Lipids annotated in green Coffea arabica beans by LC-HRMS/MS

Milled green (unroasted) Arabica coffee beans were extracted with three standard lipid extraction protocols (Bligh-Dyer, Folch and Matyash), and the extracts were profiled by reverse-phase liquid chromatography with high-resolution tandem mass spectrometry in both positive and negative ionization modes. Beans at different maturation stages and from different post-harvest processes were also analysed. Coffee bean lipid is mostly triacylglycerol, with smaller amounts of phospholipids and of N-alkanoyl-5-hydroxytryptamides, fatty-acid amides of serotonin found in the wax on the bean surface.

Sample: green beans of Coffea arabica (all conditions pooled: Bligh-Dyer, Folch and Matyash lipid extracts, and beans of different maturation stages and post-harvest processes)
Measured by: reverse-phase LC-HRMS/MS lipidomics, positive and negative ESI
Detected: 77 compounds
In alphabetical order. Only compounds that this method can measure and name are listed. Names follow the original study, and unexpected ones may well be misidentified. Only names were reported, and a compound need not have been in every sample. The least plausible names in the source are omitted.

DG 16:0_16:0
DG 16:0_18:0
DG 16:0_18:1
DG 16:0_18:2
DG 16:0_18:3
DG 18:0_18:0
DG 18:0_18:1
DG 18:0_18:2
DG 18:1_18:2
DG 18:2_18:2
DG 18:2_18:3
DG 18:2_20:0
DG 18:2_20:1
LPC 16:0
LPC 18:0
LPC 18:1
LPC 18:2
LPC 20:0
LPE 16:0
LPE 18:2
LPI 16:0
LPI 18:2
N-Arachidoyl-5-hydroxytryptamide
N-Behenoyl serotonin
N-Eicosenoyl serotonin
N-Heneicosanoyl serotonin
N-Lignoceroyl-5-hydroxytryptamide
N-Linoleoyl serotonin
N-Palmitoyl serotonin
N-Stearoyl serotonin
N-Tricosanoyl serotonin
PA 16:0_18:1
PA 16:0_18:2
PA 18:0_18:2
PA 18:1_18:2
PA 18:2_18:2
PA 18:2_20:0
PE 16:0_18:1
PE 16:0_18:2
PE 18:0_18:1
PE 18:1_18:1
PE 18:1_18:2
PE 18:2_18:2
PE 18:2_20:0
PI 16:0_18:1
PI 16:0_18:2
PI 16:0_18:3
PI 18:0_18:1
PI 18:1_18:2
PI 18:2_18:2
PI 18:2_20:0
TG 14:0_16:0_18:2
TG 14:0_18:2_18:3
TG 16:0_16:0_16:0
TG 16:0_16:0_18:0
TG 16:0_16:0_18:1
TG 16:0_16:0_18:2
TG 16:0_16:0_20:0
TG 16:0_16:1_18:2
TG 16:0_18:0_18:1
TG 16:0_18:0_18:2
TG 16:0_18:2_18:2
TG 16:0_18:2_18:3
TG 16:0_18:2_20:0
TG 16:0_18:2_24:0
TG 16:0_18:3_18:3
TG 18:0_18:1_18:2
TG 18:0_18:1_20:0
TG 18:0_18:2_18:2
TG 18:0_18:2_18:3
TG 18:0_18:2_20:0
TG 18:1_18:2_18:3
TG 18:1_18:2_20:0
TG 18:1_18:2_20:1
TG 18:2_18:2_18:3
TG 18:2_18:2_22:0
TG 18:2_18:3_20:0

Besides triacylglycerols, diacylglycerols and several phospholipid and lysophospholipid classes, the list includes a series of fatty-acid amides of serotonin with chain lengths from 16 to 24 carbons, which are characteristic of coffee bean wax. Palmitic (16:0) and linoleic (18:2) acyl chains recur throughout; the longer saturated 20:0 chain appears in several triacylglycerols and phospholipids, and 22:0 and 24:0 each appear in a triacylglycerol. Because the names come from all extraction methods and bean types together, no single bean sample need contain every entry.